== GlcCer ==

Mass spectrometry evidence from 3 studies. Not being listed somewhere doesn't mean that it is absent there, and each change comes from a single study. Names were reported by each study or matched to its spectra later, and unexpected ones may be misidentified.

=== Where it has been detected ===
colorectal tumor (Homo sapiens)	1 study
cerebral cortex (Mus musculus)	1 study
leaf (Solanum tuberosum)	1 study
leaf (Solanum tuberosum with Phytophthora infestans)	1 study